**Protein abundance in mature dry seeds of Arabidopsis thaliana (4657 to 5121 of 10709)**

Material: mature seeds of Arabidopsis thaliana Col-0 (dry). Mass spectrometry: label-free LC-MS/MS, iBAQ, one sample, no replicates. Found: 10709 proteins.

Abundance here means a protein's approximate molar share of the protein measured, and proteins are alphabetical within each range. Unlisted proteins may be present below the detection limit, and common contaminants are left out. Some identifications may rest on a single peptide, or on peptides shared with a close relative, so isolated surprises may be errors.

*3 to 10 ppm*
Choline/ethanolaminephosphotransferase 2 (AAPT2) [O82568]; ABC transporter B family member 20 (ABCB20) [Q9M3B9]; Iron-sulfur cluster assembly SufBD family protein ABCI8, chloroplastic (ABCI8) [Q9ZS97]; ACD32.1 [AT1G06460]; Alkaline ceramidase (ACER) [Q94IB9]; Actin-11 (ACT11) [P53496]; Actin-depolymerizing factor 6 (ADF6) [Q9ZSK2]; Arogenate dehydratase/prephenate dehydratase 1, chloroplastic (ADT1) [Q9SA96]; Arogenate dehydratase/prephenate dehydratase 2, chloroplastic (ADT2) [Q9SSE7]; Probable ADP-ribosylation factor GTPase-activating protein AGD14 (AGD14) [Q8RXE7]; Acetolactate synthase small subunit 1, chloroplastic (AHASS1) [Q93YZ7]; AT-hook motif nuclear-localized protein 2 (AHL2) [O49658]; AT-hook motif nuclear-localized protein 22 (AHL22) [O22130]; AT-hook motif nuclear-localized protein 8 (AHL8) [Q9FIR1]; Pumilio homolog 24 (APUM24) [Q9LRZ3]; Probable membrane metalloprotease ARASP2, chloroplastic (ARASP2) [O23053]; Dynamin-like protein ARC5 (ARC5) [Q84N64]; AT-rich interactive domain-containing protein 3 (ARID3) [Q940Y3]; ADP-ribosylation factor-like protein 8c (ARL8C) [Q8W4C8]; Probable histone chaperone ASF1A (ASF1A) [Q9C9M6]; Aspartate aminotransferase, cytoplasmic isozyme 2 (ASP4) [P46646]; Nucleolar protein 16 (At1g02870) [AT1G02870]; TFIIE-alpha 1 (At1g03280) [AT1G03280]; BSD domain-containing protein (At1g03350) [AT1G03350]; Hexokinase-1 protein (At1g05205) [AT1G05205].
Peptidase S24/S26A/S26B/S26C family protein (At1g06200) [AT1G06200]; Small ribosomal subunit protein bS18c (At1g07210) [AT1G07210]; Uncharacterized protein (At1g07470) [AT1G07470]; Pre-mRNA-processing factor 17 (At1g10580) [AT1G10580]; F13K23.8 protein (At1g12830) [AT1G12830]; (thale cress) hypothetical protein (At1g14060) [AT1G14060]; Uncharacterized protein At1g15280 (At1g15280) [AT1G15280]; Serine-threonine kinase receptor-associated protein (At1g15470) [AT1G15470]; Splicing factor YJU2 (At1g17130) [AT1G17130]; Thaumatin-like protein (At1g18250) [P50699]; T29M8.11 (At1g19240) [AT1G19240]; Uncharacterized protein At1g20760 (At1g20760) [AT1G20760]; Cyclin-D1-binding protein (At1g22970) [AT1G22970]; ARM repeat superfamily protein (At1g23180) [AT1G23180]; At1g29530 (At1g29530) [AT1G29530]; Alpha/beta-Hydrolases superfamily protein (At1g29840) [AT1G29840]; KH domain-containing protein (At1g33680) [AT1G33680]; At1g43860 (At1g43860) [AT1G43860]; At1g44770 (At1g44770) [AT1G44770]; Calcium-dependent lipid-binding family protein (At1g48090) [AT1G48090]; NAD-dependent epimerase/dehydratase domain-containing protein (At1g51410) [AT1G51410]; DCC family protein At1g52590, chloroplastic (At1g52590) [Q9SSR1]; RNA-binding S4 domain-containing protein (At1g53120) [AT1G53120]; AT1G53400 protein (At1g53400) [AT1G53400]; Large ribosomal subunit protein mL101 (rPPR4) (At1g60770) [O22714].
At1g64850/F13O11_15 (At1g64850) [AT1G64850]; Putative WEB family protein At1g65010, chloroplastic (At1g65010) [F4I8B9]; Pectin lyase-like superfamily protein (At1g65570) [AT1G65570]; Arginine--tRNA ligase, cytoplasmic (At1g66530) [Q9C713]; At1g71350 (At1g71350) [AT1G71350]; Translation initiation factor eIF2B subunit alpha (At1g72340) [AT1G72340]; At1g73490 (At1g73490) [AT1G73490]; At1g74530 (At1g74530) [AT1G74530]; Uncharacterized membrane protein At1g75140 (At1g75140) [Q9FRK5]; At1g75700 (At1g75510) [AT1G75510]; NAD(P)-binding Rossmann-fold superfamily protein (At1g76470) [AT1G76470]; Carbohydrate-binding X8 domain superfamily protein (At1g78520) [AT1G78520]; Putative clathrin assembly protein At2g01600 (At2g01600) [Q8LBH2]; (thale cress) hypothetical protein (At2g05260) [AT2G05260]; Transmembrane protein (At2g05310) [AT2G05310]; Uncharacterized protein At2g12550 (At2g12550) [AT2G12550]; At2g15240/F15A23.2 (At2g15240) [AT2G15240]; AT2G17930; Copia-like retroelement pol polyprotein (At2g19680) [AT2G19680]; Uncharacterized protein At2g23090 (At2g23090) [O64818]; 3'-5' exonuclease domain-containing protein / K homology domain-containing protein / KH domain-containing protein (At2g25910) [AT2G25910]; AT2G30000; Coiled-coil domain-containing protein 86 (At2g31410) [AT2G31410]; (thale cress) hypothetical protein (At2g34560) [AT2G34560]; Alpha/beta-Hydrolases superfamily protein (At2g36290) [AT2G36290].
Expressed protein (At2g36410) [AT2G36410]; Peptidase A1 domain-containing protein (At2g36670) [AT2G36670]; Nucleotide-diphospho-sugar transferases superfamily protein (At2g39630) [AT2G39630]; (thale cress) hypothetical protein (At2g39725) [AT2G39725]; 2'-phosphotransferase (At2g45330) [AT2G45330]; Proline-rich receptor-like kinase, putative (DUF1421) (At3g01560) [AT3G01560]; (thale cress) hypothetical protein (At3g03570) [AT3G03570]; F-actin-capping protein subunit alpha (At3g05520) [O82631]; AT3g05760/F10A16_5 (At3g05760) [AT3G05760]; Uncharacterized protein (At3g05900) [AT3G05900]; Germin-like protein subfamily 1 member 7 (At3g05950) [Q9SFF9]; AT3G07170 protein (At3g07170) [AT3G07170]; KH domain-containing protein At3g08620 (At3g08620) [Q8GYR4]; mRNA guanylyltransferase (At3g09100) [AT3G09100]; Lung seven transmembrane receptor family protein (At3g09570) [AT3G09570]; Putative cytochrome p450 (At3g10570) [AT3G10570]; Defective in cullin neddylation protein (At3g12760) [AT3G12760]; AT3g15350/K7L4_15 (At3g15350) [AT3G15350]; Pentatricopeptide repeat-containing protein At3g15590, mitochondrial (At3g15590) [Q9LRP6]; AT3G15690; At3g16760 (At3g16760) [AT3G16760]; Small ribosomal subunit protein mS35 mitochondrial conserved domain-containing protein (At3g18240) [AT3G18240]; AT3g19120/MVI11_3 (At3g19120) [AT3G19120]; Protein kinase domain-containing protein (At3g19300) [AT3G19300]; AT3G19900 protein (At3g19900) [AT3G19900].
Translocation protein SEC62 (At3g20920) [AT3G20920]; Acyl-CoA N-acyltransferases (NAT) superfamily protein (At3g22560) [AT3G22560]; Sec20 C-terminal domain-containing protein (At3g24315) [AT3G24315]; SLH domain protein (At3g25680) [AT3G25680]; AT3G26910 protein (At3g26910) [AT3G26910]; At3g26990 (At3g26990) [AT3G26990]; At3g27610 (At3g27610) [AT3G27610]; AAA-ATPase At3g28580 (At3g28580) [Q9LJJ7]; At3g28670 (At3g28670) [AT3G28670]; 3-dehydroquinate synthase (At3g28760) [AT3G28760]; Glycine-rich protein (At3g29075) [AT3G29075]; Expp1 protein (At3g44150) [AT3G44150]; Phosphatidate cytidylyltransferase, mitochondrial (At3g47630) [AT3G47630]; AT3G49490; Uncharacterized protein At3g51620 (At3g51620) [AT3G51620]; (thale cress) hypothetical protein (At3g52470) [AT3G52470]; AT3G52660; AT3g56820/T8M16_150 (At3g56820) [AT3G56820]; AT3G57000; Threonine-tRNA ligase 2 (At3g57320) [AT3G57320]; Deoxyhypusine hydroxylase (At3g58180) [Q94JW0]; 3-hydroxyisobutyryl-CoA hydrolase-like protein 1, mitochondrial (At3g60510) [Q5XF59]; Zinc knuckle (CCHC-type) family protein (At3g62330) [AT3G62330]; AT3G62860; NAD(P)-binding Rossmann-fold superfamily protein (At4g00560) [AT4G00560].
Uncharacterized protein At4g01290 (At4g01290) [AT4G01290]; Uncharacterized protein At4g02480 (At4g02480) [AT4G02480]; AT4G02720; Uncharacterized protein At4g02860 (At4g02860) [AT4G02860]; At4g04614 (At4g04614) [AT4G04614]; At4g08940 (At4g08940) [AT4G08940]; Single-stranded DNA-binding protein, mitochondrial (At4g11060) [Q84J78]; (thale cress) hypothetical protein (At4g12680) [AT4G12680]; Uncharacterized protein AT4g13350 (At4g13350) [AT4G13350]; Uncharacterized protein AT4g13400 (At4g13400) [AT4G13400]; AT4G14840; Uncharacterized protein At4g15545 (At4g15545) [Q93W28]; AT4G16330; Transmembrane protein (At4g16695) [AT4G16695]; Probable 3-hydroxyisobutyrate dehydrogenase, mitochondrial (At4g20930) [Q9SUC0]; S-adenosyl-L-methionine-dependent methyltransferases superfamily protein (At4g22530) [AT4G22530]; BLOC-1-related complex subunit 6 C-terminal helix domain-containing protein (At4g23330) [AT4G23330]; PLAC8 family protein (At4g23470) [AT4G23470]; RRM domain-containing protein (At4g24270) [AT4G24270]; Putative rRNA methyltransferase (At4g25730) [AT4G25730]; GDSL esterase/lipase At4g28780 (At4g28780) [Q9SVU5]; Uncharacterized protein (At4g29700) [AT4G29700]; DUF1997 family protein, putative (DUF1997) (At4g31115) [AT4G31115]; Coatomer subunit beta-2 (At4g31490) [Q9SV20]; Uncharacterized protein (At4g32930) [AT4G32930].
At4g34150 (At4g34150) [AT4G34150]; Receptor protein kinase-like protein At4g34220 (At4g34220) [Q94C77]; (thale cress) hypothetical protein (At4g34290) [AT4G34290]; (thale cress) hypothetical protein (At4g37300) [AT4G37300]; AT4g37660/F19F18_150 (At4g37660) [AT4G37660]; acylphosphatase (At5g03370) [AT5G03370]; At5g04070 (At5g04070) [AT5G04070]; aspartyl aminopeptidase (At5g04710) [AT5G04710]; Probable protein phosphatase 2C 69 (At5g10740) [Q8LAY8]; NFACT RNA-binding domain-containing protein (At5g11500) [AT5G11500]; ABC family ABC transporter, putative (DUF3511) (At5g11970) [AT5G11970]; Uncharacterized protein At5g14720 (At5g14720) [AT5G14720]; tRNA (guanine(26)-N(2))-dimethyltransferase 1 (At5g15810) [Q9LFU5]; glucan endo-1,3-beta-D-glucosidase (At5g15870) [AT5G15870]; AT5G16280; (thale cress) hypothetical protein (At5g18970) [AT5G18970]; GPI transamidase component family protein / Gaa1-like family protein (At5g19130) [AT5G19130]; AT5G19290; Protein phosphatase 1 regulatory inhibitor subunit PPP1R7 homolog (At5g19680) [Q84WJ9]; (thale cress) hypothetical protein (At5g20140) [AT5G20140]; (thale cress) hypothetical protein (At5g20400) [AT5G20400]; Zinc finger ZPR1-type domain-containing protein (At5g22480) [AT5G22480]; Probable 2-carboxy-D-arabinitol-1-phosphatase (At5g22620) [Q9FNJ9]; (thale cress) hypothetical protein (At5g23590) [AT5G23590]; Uncharacterized protein At5g24690 (At5g24690) [AT5G24690].
Uncharacterized protein (At5g27710) [AT5G27710]; Alpha/beta-Hydrolases superfamily protein (At5g37710) [AT5G37710]; AT5G38180; Translation initiation factor eIF2B subunit delta (At5g38640) [AT5G38640]; AT5G40660; AT5G41960; (thale cress) hypothetical protein (At5g44860) [AT5G44860]; Adenylate kinase 2, chloroplastic (At5g47840) [Q9FIJ7]; indole-3-glycerol-phosphate synthase (At5g48220) [AT5G48220]; At5g48335 (At5g48335) [AT5G48335]; Non-lysosomal glucosylceramidase (At5g49900) [AT5G49900]; Exocyst subunit Exo70 family protein (At5g50380) [AT5G50380]; Alpha-taxilin-like protein (At5g50840) [AT5G50840]; AT5G51080; (thale cress) hypothetical protein (At5g53310) [AT5G53310]; DUF7725 domain-containing protein (At5g53620) [AT5G53620]; Large ribosomal subunit protein uL30m (At5g55140) [AT5G55140]; (thale cress) hypothetical protein (At5g55670) [AT5G55670]; Zinc protease PQQL-like (At5g56730) [Q9FJT9]; AT5G58660; At5g58950 (At5g58950) [AT5G58950]; Uncharacterized protein (At5g59170) [AT5G59170]; Probable cytochrome c oxidase subunit 5C-3 (At5g61310) [Q9FLK2]; P-loop containing nucleoside triphosphate hydrolases superfamily protein (At5g61450) [AT5G61450]; UPF0235 protein At5g63440 (At5g63440) [Q8GWQ6].
AT5G64420; Mediator-associated protein 2 (At5g64680) [F4KF27]; Protein ecdysoneless homolog (At5g65490) [Q9LSM5]; Uncharacterized protein At5g65950 (At5g65950) [AT5G65950]; Chalcone-flavonone isomerase family protein (At5g66230) [AT5G66230]; AT5G66860; Autophagy-related protein 8i (ATG8I) [Q9LRP7]; Thioredoxin X, chloroplastic (ATHX) [Q8LD49]; Probable GTP-binding protein OBGM, mitochondrial (ATOBGM) [F4HSD4]; NADPH--cytochrome P450 reductase 2 (ATR2) [Q9SUM3]; xyloglucan O-acetyltransferase 2 (AXY4L) [Q9LRS2]; Beta-adaptin-like protein C (BETAC-AD) [O81742]; Beta-galactosidase 2 (BGAL2) [Q9LFA6]; Beta-glucosidase 3 (BGLU3) [O65458]; Transcription factor bHLH81 (BHLH81) [Q9M0R0]; Inactive LRR receptor-like serine/threonine-protein kinase BIR2 (BIR2) [Q9LSI9]; RNA-binding protein BRN2 (BRN2) [Q8GZ26]; Chromatin structure-remodeling complex protein BSH (BSH) [P93045]; Adenine nucleotide transporter BT1, chloroplastic/mitochondrial (BT1) [Q9SUV1]; Mitotic checkpoint serine/threonine-protein kinase BUB1 (BUB1) [F4IVI0]; Callose synthase 2 (CALS2) [Q9SL03]; Calmodulin-binding transcription activator 2 (CAMTA2) [Q6NPP4]; Protein C2-DOMAIN ABA-RELATED 8 (CAR8) [O49303]; Serine/threonine-protein kinase 52 (CBC2) [Q9FGB1]; Calmodulin-binding protein 60 B (CBP60B) [Q9FKL6].
CBS domain-containing protein CBSCBSPB2 (CBSCBSPB2) [Q9SJQ5]; Cytosolic calcium-binding protein 1 (CCaP1) [Q9SXE9]; Carbon catabolite repressor protein 4 homolog 1 (CCR4-1) [Q8W0Z9]; Dual specificity phosphatase Cdc25 (CDC25) [Q8GY31]; Chitin elicitor receptor kinase 1 (CERK1) [A8R7E6]; Probable pectin methylesterase CGR3 (CGR3) [Q0WPN7]; Endochitinase CHI (CHI) [O24603]; Probable chalcone--flavanone isomerase 3 (CHI3) [Q8VZW3]; Polyadenylate-binding protein-interacting protein 12 (CID12) [Q9S7N9]; Polyadenylate-binding protein-interacting protein 3 (CID3) [Q8L793]; COP1-interactive protein 1 (CIP1) [F4JZY1]; CLP protease regulatory subunit CLPX1, mitochondrial (CLPX1) [Q9FK07]; Dephospho-CoA kinase (COAE) [Q9ZQH0]; COBRA-like protein 9 (COBL9) [Q9FJ13]; Conserved oligomeric Golgi complex subunit 3 (COG3) [F4HQ84]; Conserved oligomeric Golgi complex subunit 7 (COG7) [Q9FGN0]; Conserved oligomeric Golgi complex subunit 8 (COG8) [Q84K25]; Coronatine-insensitive protein 1 (COI1) [O04197]; Calcium-dependent protein kinase 21 (CPK21) [Q9ZSA2]; Calcium-dependent protein kinase 29 (CPK29) [Q8RWL2]; RNA polymerase II C-terminal domain phosphatase-like 4 (CPL4) [Q00IB6]; Protein CROWDED NUCLEI 2 (CRWN2) [Q9SAF6]; E3 ubiquitin-protein ligase CSU1 (CSU1) [Q9SY88]; Peptidyl-prolyl cis-trans isomerase CYP23 (CYP23) [Q8LDR3]; Peptidyl-prolyl cis-trans isomerase CYP59 (CYP59) [Q6Q151].
Cytochrome P450 71B34 (CYP71B34) [Q9LIP6]; Lariat debranching enzyme (DBR1) [Q94K01]; FHA domain-containing protein DDL (DDL) [Q8W4D8]; Protease Do-like 9 (DEGP9) [Q9FL12]; 2-oxoisovalerate dehydrogenase subunit beta 2, mitochondrial (DIN4) [Q9LDY2]; DJ-1 protein homolog E (DJ1E) [Q9ZV19]; Protein DOG1-like 1 (DOGL1) [Q9SN47]; SART-1 family protein DOT2 (DOT2) [Q9LFE0]; Alpha-dioxygenase 2 (DOX2) [Q9C9U3]; ABSCISIC ACID-INSENSITIVE 5-like protein 2 (DPBF3) [Q9LES3]; ABSCISIC ACID-INSENSITIVE 5-like protein 3 (DPBF4) [Q9C5Q2]; Phosphoacetylglucosamine mutase (DRT101) [P57750]; Phosphoglucan phosphatase DSP4, chloroplastic (DSP4) [Q9FEB5]; Deoxyuridine 5'-triphosphate nucleotidohydrolase (DUT) [Q9STG6]; Probable serine protease EDA2 (EDA2) [Q1PF50]; EIF3B-2 [AT5G25780]; Phenylacetaldehyde synthase (ELI5) [Q8RY79]; Mitochondrial fission protein ELM1 (ELM1) [Q93YN4]; Elongator complex protein 1 (ELP1) [Q9FNA4]; emb2742 [AT3G12670]; Alanine--tRNA ligase, chloroplastic/mitochondrial (EMB86) [Q9FFC7]; Bystin (ENP1) [Q8RWS4]; DnaJ protein ERDJ3A (ERDJ3A) [Q9SR96]; Expansin-A5 (EXPA5) [Q38864]; Fatty alcohol:caffeoyl-CoA acyltransferase (FACT) [Q9FFQ7].
Peptidyl-prolyl cis-trans isomerase FKBP16-1, chloroplastic (FKBP16-1) [Q944B0]; Peptidyl-prolyl cis-trans isomerase FKBP20-1 (FKBP20-1) [Q9M2S7]; Flavin-containing monooxygenase FMO GS-OX5 (FMOGS-OX5) [A8MRX0]; Formamidopyrimidine-DNA glycosylase (FPG1) [O80358]; Farnesyl pyrophosphate synthase 1, mitochondrial (FPS1) [Q09152]; Superoxide dismutase [Fe] 3, chloroplastic (FSD3) [Q9FMX0]; ATP-dependent zinc metalloprotease FTSH 12, chloroplastic (FTSH12) [Q9SAJ3]; Flowering time control protein FY (FY) [Q6NLV4]; Inactive glucose-6-phosphate 1-dehydrogenase 4, chloroplastic (G6PD4) [Q93ZW0]; Glutamyl-tRNA(Gln) amidotransferase subunit C, chloroplastic/mitochondrial (GATC) [F4JV80]; Probable galacturonosyltransferase 4 (GAUT4) [Q93ZX7]; Golgin candidate 2 (GC2) [B0F9L7]; Small ribosomal subunit protein mS75 (GCD1) [Q9LVA9]; Glycerophosphodiester phosphodiesterase GDPDL5 (GDPDL5) [F4JEQ1]; Glycerol-3-phosphate dehydrogenase [NAD(+)] 2, chloroplastic (GLY1) [Q949Q0]; GPT [AT2G41490]; Probable glutathione peroxidase 3, mitochondrial (GPX3) [O22850]; Putative glutathione peroxidase 7, chloroplastic (GPX7) [Q9SZ54]; Protein gamma response 1 (GR1) [Q9ZRT1]; Glutaredoxin-C3 (GRXC3) [Q9FVX1]; Glutathione S-transferase F7 (GSTF7) [Q9SRY5]; Glutathione S-transferase U26 (GSTU26) [Q9SHH8]; Glutathione S-transferase U7 (GSTU7) [Q9ZW24]; Uroporphyrinogen decarboxylase 1, chloroplastic (HEME1) [Q93ZB6]; Protein HHL1, chloroplastic (HHL1) [Q8LDL0].
Heavy metal-associated isoprenylated plant protein 6 (HIPP06) [Q9LZF1]; ERAD-associated E3 ubiquitin-protein ligase HRD1B (HRD1B) [Q6NPT7]; Heat stress transcription factor A-1b (HSFA1B) [O81821]; 17.8 kDa class I heat shock protein (HSP17.8) [Q9LNW0]; Hexokinase-3 (HXK3) [Q9LPS1]; Auxin-responsive protein IAA7 (IAA7) [Q38825]; Translation initiation factor IF3-4, chloroplastic (IF3-4) [Q94B52]; Importin subunit alpha-9 (IMPA9) [F4KF65]; Inosine-5'-monophosphate dehydrogenase 1 (IMPDH) [P47996]; Type II inositol polyphosphate 5-phosphatase 14 (IP5P14) [Q9SKB7]; IPI:B2; Jacalin-related lectin 13 (JAL13) [Q9ZU13]; Jasmonate-induced oxygenase 2 (JOX2) [Q9FFF6]; K(+) efflux antiporter 3, chloroplastic (KEA3) [Q9M0Z3]; SNF1-related protein kinase catalytic subunit alpha KIN11 (KIN11) [P92958]; Leucine aminopeptidase 3, chloroplastic (LAP3) [Q8RX72]; La-related protein 1B (LARP1B) [Q8RWR2]; Lecithin-cholesterol acyltransferase-like 4 (LCAT4) [Q71N54]; DNA ligase 1 (LIG1) [Q42572]; Protein LOWER TEMPERATURE 1 (LOT1) [Q6IDA6]; 1-acyl-sn-glycerol-3-phosphate acyltransferase LPAT1, chloroplastic (LPAT1) [Q8GXU8]; Protein SUPPRESSOR OF NPR1-1 CONSTITUTIVE 4 (LRK10L-2.6) [D7SFH9]; GTPase LSG1-2 (LSG1-2) [Q9SJF1]; Target of rapamycin complex subunit LST8-1 (LST8-1) [Q9LV27]; Thiol-disulfide oxidoreductase LTO1 (LTO1) [Q8L540].
Mitotic spindle checkpoint protein MAD1 (MAD1) [Q9LTY1]; Protein MAEA homolog (MAEA) [Q9M2V9]; Monodehydroascorbate reductase 4, peroxisomal (MDAR4) [Q9LK94]; Membrane protein of ER body-like protein (MEBL) [Q8LPT3]; Mediator of RNA polymerase II transcription subunit 28 (MED28) [Q9LFA5]; Mediator of RNA polymerase II transcription subunit 6 (MED6) [F4IXJ7]; Mediator of RNA polymerase II transcription subunit 8 (MED8) [Q4V3C1]; Mediator of RNA polymerase II transcription subunit 9 (MED9) [Q8RWA2]; Elongation factor G-2, mitochondrial (MEFG2) [F4IW10]; MAG2-interacting protein 2 (MIP2) [Q9FIN7]; Sec1 family domain-containing protein MIP3 (MIP3) [F4IP69]; Folate synthesis bifunctional protein, mitochondrial (MitHPPK/DHPS) [Q9SZV3]; Multiple organellar RNA editing factor 9, chloroplastic (MORF9) [Q9LPZ1]; MRPL11 [AT4G35490]; Magnesium transporter MRS2-11, chloroplastic (MRS2-11) [Q058N4]; 5-methyltetrahydropteroyltriglutamate--homocysteine methyltransferase 3, chloroplastic (MS3) [Q0WNZ5]; Metal tolerance protein 1 (MTP1) [Q9ZT63]; Inactive GDSL esterase/lipase-like protein 25 (MVP1) [Q7XA74]; N-terminal acetyltransferase B complex catalytic subunit NAA20 (NAA20) [Q8LGI8]; NADH kinase (NADK3) [Q500Y9]; Protein NAR1 (NAR1) [Q94CL6]; External alternative NAD(P)H-ubiquinone oxidoreductase B1, mitochondrial (NDB1) [Q1JPL4]; Nicotinamide adenine dinucleotide transporter 2, mitochondrial (NDT2) [Q8RWA5]; Cysteine desulfurase 1, chloroplastic (NFS2) [Q93WX6]; Aquaporin NIP1-2 (NIP1-2) [Q8LFP7].
25S rRNA (cytosine-C(5))-methyltransferase NOP2A (NOP2A) [Q9FG73]; Protein NTM1-like 9 (NTL9) [F4JN35]; NTMC2TYPE6.2 [AT3G14590]; Nuclear/nucleolar GTPase 2 (NUG2) [Q9C923]; Nuclear pore complex protein NUP160 (NUP160) [Q9C811]; Nuclear pore complex protein NUP214 (NUP214) [F4I1T7]; Organelle RRM domain-containing protein 2, mitochondrial (ORRM2) [Q9FIU6]; OVARIAN TUMOR DOMAIN-containing deubiquitinating enzyme 4 (OTU4) [Q8LBZ4]; Co-chaperone protein p23-2 (P23-2) [Q6ID70]; Probable prolyl 4-hydroxylase 7 (P4H7) [Q8L970]; N-(5'-phosphoribosyl)anthranilate isomerase 2, chloroplastic (PAI2) [Q42527]; Probable plastid-lipid-associated protein 11, chloroplastic (PAP11) [O81304]; Purple acid phosphatase 22 (PAP22) [Q8S340]; Proteasome subunit beta type-5-B (PBE2) [Q9LIP2]; Glutathione gamma-glutamylcysteinyltransferase 1 (PCS1) [Q9S7Z3]; Phospholipid:diacylglycerol acyltransferase 1 (PDAT1) [Q9FNA9]; PWWP domain-containing protein 5 (PDP5) [Q9LYZ0]; Peroxidase 11 (PER11) [Q96519]; Peroxidase 52 (PER52) [Q9FLC0]; Pescadillo homolog (PES) [Q9LYK7]; Peroxisome biogenesis protein 5 (PEX5) [Q9FMA3]; ATP-dependent 6-phosphofructokinase 7 (PFK7) [Q9C5J7]; Pyrophosphate--fructose 6-phosphate 1-phosphotransferase subunit beta 2 (PFP-BETA2) [F4JGR5]; PGR5-like protein 1B, chloroplastic (PGRL1B) [Q8GYC7]; Plant intracellular Ras-group-related LRR protein 4 (PIRL4) [Q9SVW8].
Plastidial pyruvate kinase 3, chloroplastic (PKP3) [Q93Z53]; Probable pectinesterase/pectinesterase inhibitor 16 (PME16) [Q9SKX2]; Probable pectinesterase/pectinesterase inhibitor 60 (PME60) [Q9FHN4]; Probable pectinesterase 8 (PME8) [O23038]; Peroxisomal membrane protein PMP22 (PMP22) [Q9ZS51]; Peroxisomal adenine nucleotide carrier 1 (PNC1) [Q9MA90]; Phosphoenolpyruvate carboxylase 3 (PPC3) [Q84VW9]; Protoporphyrinogen oxidase 1, chloroplastic (PPOX1) [P55826]; Protein arginine N-methyltransferase PRMT10 (PRMT10) [Q9MAT5]; PTI1-like tyrosine-protein kinase 3 (PTI13) [B9DFG5]; Pullulanase 1, chloroplastic (PU1) [Q8GTR4]; Vesicle-associated protein 2-2 (PVA22) [B9DHD7]; Vesicle-associated protein 4-1 (PVA41) [Q1ECE0]; Peroxisomal nicotinamide adenine dinucleotide carrier (PXN) [O04200]; Dehydrin Rab18 (RAB18) [P30185]; Ras-related protein RABA1f (RABA1F) [Q9FJH0]; Ras-related protein RABA2b (RABA2B) [Q9LNW1]; Ras-related protein RABA5a (RABA5A) [Q9FGK5]; Ras-related protein RABG3c (RABG3C) [Q9LW76]; Rapid alkalinization factor 23 (RALF23) [Q9LUS7]; Ethylene-responsive transcription factor RAP2-10 (RAP2-10) [Q9SW63]; DEAD-box ATP-dependent RNA helicase 12 (RH12) [Q9M2E0]; Protein RISC-INTERACTING CLEARING 3'-5' EXORIBONUCLEASE 2 (RICE2) [Q9FNG3]; Receptor-like protein 4 (RLP4) [F4HWL3]; Receptor-like protein 55 (RLP55) [Q9FK66].
Large ribosomal subunit protein bL17c (RPL17) [Q9M385]; Large ribosomal subunit protein bL21m (RPL21M) [Q8L9A0]; Large ribosomal subunit protein eL33y (RPL35AC) [Q9C912]; Small ribosomal subunit protein eS17x (RPS17C) [Q9SQZ1]; Arabinosyltransferase RRA2 (RRA2) [Q9C9Q5]; Exosome complex component RRP4 homolog (RRP4) [Q9ZVT7]; Stearoyl-[acyl-carrier-protein] 9-desaturase 3, chloroplastic (S-ACP-DES3) [Q9LF05]; SUMO-activating enzyme subunit 2 (SAE2) [Q9SJT1]; Probable S-adenosylmethionine carrier 2, chloroplastic (SAMC2) [F4HT41]; Style cell-cycle inhibitor 1 (SCI1) [Q8GWY0]; Serine carboxypeptidase 24 (SCPL24) [Q9M099]; Succinate dehydrogenase [ubiquinone] iron-sulfur subunit 2, mitochondrial (SDH2-2) [Q8LB02]; Succinate dehydrogenase assembly factor 2, mitochondrial (SDHAF2) [Q9FI44]; E3 ubiquitin-protein ligase SDIR1 (SDIR1) [Q9M2S6]; Protein SIEVE ELEMENT OCCLUSION A (SEOA) [Q93XX2]; Peptidyl serine alpha-galactosyltransferase (SERGT1) [Q8VYF9]; Transcriptional corepressor SEUSS (SEU) [Q8W234]; Protein SGT1 homolog A (SGT1A) [Q9SUR9]; SKP1-like protein 1A (SKP1A) [Q39255]; Cytosolic sulfotransferase 16 (SOT16) [Q9C9D0]; E3 ubiquitin-protein ligase SPL2 (SPL2) [Q9SYH3]; NAD-dependent protein deacetylase SRT1 (SRT1) [Q9FE17]; Serine/threonine-protein kinase STY46 (STY46) [F4JTP5]; Chromatin structure-remodeling complex protein SYD (SYD) [F4IHS2]; Asparagine--tRNA ligase, chloroplastic/mitochondrial (SYNO) [O48593].
Syntaxin-81 (SYP81) [P59277]; Protein trichome birefringence-like 37 (TBL37) [O22960]; Protein TRIGALACTOSYLDIACYLGLYCEROL 3, chloroplastic (TGD3) [Q9AT00]; Bifunctional TH2 protein, mitochondrial (TH2) [F4KFT7]; THO complex subunit 2 (THO2) [F4IAT2]; Mitochondrial import inner membrane translocase subunit TIM14-1 (TIM14-1) [Q8RV04]; Chloroplastic import inner membrane translocase subunit TIM22-2 (TIM22-2) [Q94EH2]; Mitochondrial import inner membrane translocase subunit TIM23-1 (TIM23-1) [Q9LNQ1]; Translocase of chloroplast 132, chloroplastic (TOC132) [Q9SLF3]; Serine/threonine-protein phosphatase PP1 isozyme 4 (TOPP4) [P48484]; TPR4 [AT1G04530]; Terpenoid synthase 25 (TPS25) [Q9LIA1]; Alpha,alpha-trehalose-phosphate synthase [UDP-forming] 5 (TPS5) [O23617]; tRNA (carboxymethyluridine(34)-5-O)-methyltransferase (TRM9) [Q94A09]; Trafficking protein particle complex II-specific subunit 120 homolog (TRS120) [Q9FY61]; Trafficking protein particle complex II-specific subunit 130 homolog (TRS130) [F4K0C4]; Thioredoxin H9 (TRX9) [Q9C9Y6]; Ubinuclein-1 (UBN1) [Q8RX78]; UDP-glycosyltransferase 71B1 (UGT71B1) [Q9LSY9]; UDP-glycosyltransferase 71C3 (UGT71C3) [Q9LML7]; UDP-glycosyltransferase 72E1 (UGT72E1) [Q94A84]; UDP-glycosyltransferase 75B1 (UGT75B1) [Q9LR44]; UDP-glycosyltransferase 79B3 (UGT79B3) [Q9T081]; Regulator of nonsense transcripts UPF2 (UPF2) [F4IUX6]; E3 ubiquitin-protein ligase UPL3 (UPL3) [Q6WWW4].
UTP:RNA uridylyltransferase 1 (URT1) [O64642]; Protein VACUOLELESS1 (VCL1) [Q93VQ0]; Varicose-related protein (VCR) [Q9LTT9]; V-type proton ATPase subunit a1 (VHA-a1) [Q8RWZ7]; Protein CTR9 homolog (VIP6) [B5X0I6]; Vacuolar protein sorting-associated protein 24 homolog 1 (VPS24-1) [Q9FFB3]; Vacuolar protein sorting-associated protein 54, chloroplastic (VPS54) [F4JT76]; B3 domain-containing transcription factor VRN1 (VRN1) [Q8L3W1]; COMPASS-like H3K4 histone methylase component WDR5A (WDR5A) [Q9M2Z2]; LIM domain-containing protein WLIM1 (WLIM1) [Q94JX5]; XBCP3 [AT1G09850]; Protein EXPORTIN 1B (XPO1B) [F4IZR5]; Xyloglucan 6-xylosyltransferase 1 (XXT1) [Q9LZJ3]; Beta-1,2-xylosyltransferase (XYLT) [Q9LDH0]; Centromere/kinetochore protein zw10 homolog (ZW10) [O48626].